## GM3 42:1;O2

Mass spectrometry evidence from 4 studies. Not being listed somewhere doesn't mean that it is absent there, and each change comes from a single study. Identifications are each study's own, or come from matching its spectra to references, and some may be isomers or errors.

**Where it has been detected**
• lung (Canis lupus familiaris)  1 study
• lung (Canis lupus familiaris with Toxocara canis)  1 study
• heart left ventricle (Homo sapiens)  1 study
• breast milk (Homo sapiens)  1 study
• cancer-associated adipocytes (Mus musculus)  1 study